## Plasma oxylipins in non-survivors versus survivors of sepsis-associated acute kidney injury at CRRT start (Homo sapiens)

Critically ill adults with sepsis-associated acute kidney injury had plasma collected as continuous renal replacement therapy began. Patients who later died in intensive care are compared with those who survived. Oxidized fatty acids were quantified by targeted LC-MS/MS. EETs are cytochrome P450 epoxides of arachidonic acid with vasodilatory and anti-inflammatory activity, EpOMEs are the corresponding epoxides of linoleic acid, and 6-keto-PGF1α is the stable metabolite of prostacyclin.

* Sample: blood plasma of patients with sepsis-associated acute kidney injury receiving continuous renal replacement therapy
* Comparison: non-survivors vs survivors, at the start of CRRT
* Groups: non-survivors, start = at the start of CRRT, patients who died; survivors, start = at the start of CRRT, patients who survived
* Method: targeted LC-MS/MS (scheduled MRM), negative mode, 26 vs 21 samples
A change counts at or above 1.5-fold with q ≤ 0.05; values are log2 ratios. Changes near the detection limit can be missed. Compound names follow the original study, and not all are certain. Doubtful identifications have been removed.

Of 32 compounds compared, 1 was higher and 2 lower in “non-survivors, start” than in “survivors, start”.

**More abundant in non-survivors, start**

| Compound | Log2 fold change | Replicates agreeing |
| --- | --- | --- |
| 6-keto-Prostaglandin F1alpha | +1.9 | 26/26 |

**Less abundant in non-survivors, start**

| Compound | Log2 fold change | Replicates agreeing |
| --- | --- | --- |
| 11,12-EET | -2.7 | 26/26 |
| 12,13-EpOME | -2.2 | 26/26 |

At baseline, 11,12-EET and 12,13-EpOME are lower in the patients who went on to die, while 6-keto-PGF1α is higher. Non-survivors were also sicker at enrolment, with higher organ-failure scores, so these differences may track overall severity and not a specific cause of death.